== Free polyunsaturated fatty acids and oxylipins in resting washed human platelets ==

Platelets were isolated from the blood of healthy human donors, washed, resuspended in Tyrode-HEPES buffer with calcium and left unstimulated for 5 minutes before the cells were pelleted. A targeted LC-MRM assay was used to measure free polyunsaturated fatty acids and their oxidised derivatives (oxylipins) in the cell pellet. Platelets make such mediators mainly through cyclooxygenase-1 with thromboxane synthase, and through platelet 12-lipoxygenase.

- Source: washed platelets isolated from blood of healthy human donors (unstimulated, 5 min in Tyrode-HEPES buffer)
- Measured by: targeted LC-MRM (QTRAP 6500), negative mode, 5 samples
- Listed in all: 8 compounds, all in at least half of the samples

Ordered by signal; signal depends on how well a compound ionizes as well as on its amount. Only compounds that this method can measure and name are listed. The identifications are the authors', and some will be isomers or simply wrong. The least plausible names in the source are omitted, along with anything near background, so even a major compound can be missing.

Arachidonic acid; 12-HETE; EPA; 12-HEPE; 13-HODE; 12-HHTrE; 9-HODE; TXB2.

Arachidonic acid and its 12-lipoxygenase product 12-HETE lead the list, followed by eicosapentaenoic acid (EPA) and its 12-lipoxygenase product 12-HEPE. Smaller signals come from the linoleic acid oxidation products 13-HODE and 9-HODE, and from 12-HHTrE and TXB2, which form along the cyclooxygenase–thromboxane synthase route. Some basal 12-HETE and thromboxane can come from slight activation during isolation. MRM intensities also depend on each compound's ionisation response, so comparing ranks across different compounds is only approximate.